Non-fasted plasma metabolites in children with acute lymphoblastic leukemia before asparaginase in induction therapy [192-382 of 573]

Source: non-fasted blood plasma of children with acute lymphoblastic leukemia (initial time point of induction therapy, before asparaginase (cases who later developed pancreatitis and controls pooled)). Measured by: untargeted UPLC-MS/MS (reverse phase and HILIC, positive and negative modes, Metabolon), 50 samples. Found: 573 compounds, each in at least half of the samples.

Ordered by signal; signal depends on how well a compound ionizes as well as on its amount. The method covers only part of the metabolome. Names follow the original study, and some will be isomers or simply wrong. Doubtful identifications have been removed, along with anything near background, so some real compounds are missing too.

AMP
Methylmalonic acid
CAR 12:0
FA 14:2 (tentative)
EPA
Gulonic acid (tentative)
1-Methyladenosine
Lidocaine
Mannitol or Sorbitol
CAR 24:0 (tentative)
Ribulonic acid or Xylulonic acid or Lyxonic acid (tentative)
Piperine
Dihydrouridine
N-Methylalanine
S1P
Undecanoic acid
CAR 4:0;OH
Mannonic acid (tentative)
S-Methylcysteine sulfoxide
3-(Cystein-S-yl)acetaminophen (tentative)
gamma-Glu-Gly
Imidazolepropionic acid
N2,N2-Dimethylguanosine
Glycerol
FA 12:1
CAR 6:0;DC
Biliverdin
S-Sulfocysteine
Glycerophosphoethanolamine
PS 18:0_18:1
CAR 16:1 (tentative)
FA 11:1
Caprylic acid
4-Guanidinobutanoic acid
Arabitol or Xylitol
Thioproline
1-Methylinosine
Monoethylglycinexylidide
1-Ribosylimidazoleacetic acid (tentative)
Ectoine
Inosine
CAR 5:0;DC
3-(Methylthio)acetaminophen sulfate (tentative)
Cysteine-glutathione disulfide
Glycochenodeoxycholic acid 3-sulfate
CAR 14:0
Cysteine
Dihydrothymine
2-Hydroxyacetaminophen sulfate (tentative)
Taurocholic acid
N-Acetylglucosamine or N-Acetylgalactosamine
5-Hydroxylysine
Octadecenedioic acid (tentative)
Palmitoylcholine
N4-Acetylcytidine
N2-Acetyl-N6-methyllysine
Urocanic acid
FA 22:1
1-Methylnicotinamide
Fumaric acid
Pantothenic acid
2-Pyrrolidinone
Phytanic acid
Phenyllactic acid
Androsterone sulfate
Pregnenetriol disulfate (tentative)
N-Acetylthreonine
Taurocholenate sulfate (tentative)
N1,N12-Diacetylspermine
Quinic acid
2'-O-Methylcytidine
gamma-Glu-Lys
Linoleoylcholine (tentative)
5'-Methylthioadenosine
1-Pyrroline-5-carboxylic acid
3-Methylglutarylcarnitine
N-Formylmethionine
3-Hydroxyisovaleric acid
gamma-Glu-Ala
Argininic acid (tentative)
CMPF
N-Acetylasparagine
N-Acetylglutamic acid
Methionine sulfone
3-Methoxytyrosine
3-Amino-2-piperidone
Caffeine
N-Acetylhistidine
Methylsuccinic acid
Tartronic acid
2-Hydroxyphenylacetic acid
Glycoursodeoxycholic acid
Homocitrulline
3-Methylhistidine
7alpha-Hydroxy-3-oxo-4-cholestenoic acid
3beta,7alpha-Dihydroxy-5-cholestenoic acid
Citramalic acid
Nonadecanoic acid
gamma-Glu-Met
FA 10:1 (tentative)
CAR 6:0;OH
CAR 8:0;DC
Oleoylcholine
Pregnenediol sulfate (tentative)
Hydroxytrimethyllysine (tentative)
Cysteinylglycine disulfide
Heptanoic acid
Adenine
Arachidonoylcholine
3-Methylglutaconic acid
2-Aminoheptanoic acid
Stearoylcholine (tentative)
2-Methoxyacetaminophen sulfate (tentative)
Pimeloylcarnitine or 3-Methyladipoylcarnitine
2-Oxobutanoic acid
Allopurinol riboside
Sulfolithocholylglycine (tentative)
3-Phosphoglyceric acid
N-Acetylmethionine
4-Hydroxyhippuric acid
3-(N-Acetylcystein-S-yl)acetaminophen
N-Acetyltaurine
Hydroxyasparagine (tentative)
Serotonin
13-HODE or 9-HODE
Hercynine (tentative)
Chenodeoxycholic acid
Cortisol
Salicylic acid
2-Isopropylmalic acid
beta-Guanidinopropionic acid
N-Methylhydroxyproline (tentative)
Picolinic acid
O-Sulfotyrosine
Sphingosine
CAR 20:1 (tentative)
N-Acetylneuraminic acid
3-Hydroxyadipic acid (tentative)
Indole-3-carboxaldehyde
7-Methylxanthine
Erythritol
Indole-3-acetic acid
5-Methyluridine
Stearidonic acid
Tiglylcarnitine
Carboxyethyl-GABA
4-Methylcatechol sulfate
3-Hydroxybutyrylglycine (tentative)
3beta-Hydroxy-5-cholestenoic acid
Glycerophosphoinositol (tentative)
Ribitol
Valeric acid (tentative)
Tridecenedioic acid (tentative)
4-Pyridoxic acid
Palmitoylethanolamide
6-Bromotryptophan
Hydroxy-CMPF (tentative)
N6-Acetyllysine
16alpha-Hydroxy-DHEA 3-sulfate
Imidazoleacetic acid
Phenylacetylcarnitine
2-Hydroxyisocaproic acid
2-Hydroxy-3-methylpentanoic acid
FA 20:1;DC (tentative)
Pregnenetriol sulfate (tentative)
Hydantoin-5-propionic acid
epsilon-(gamma-Glutamyl)lysine
delta-Tocopherol
gamma-Glu-Ile (tentative)
N5-Acetylornithine
Maltose
Galactonic acid
2-Methylbutyrylglycine
2-Aminoadipic acid
5alpha-Androstane-3beta,17beta-diol disulfate
gamma-Glu-His
2-Hydroxydecanoic acid
gamma-Glu-Glu
gamma-Glu-Thr
Taurochenodeoxycholic acid 3-sulfate
Succinimide
2-Methoxyacetaminophen glucuronide (tentative)
N-Acetyl-beta-alanine
FA 22:2
Allopurinol
N-Acetyl-1-methylhistidine (tentative)
CAR 20:4
gamma-Glu-Leu
Sucrose
Oleoyl ethanolamide
CAR 18:3 (tentative)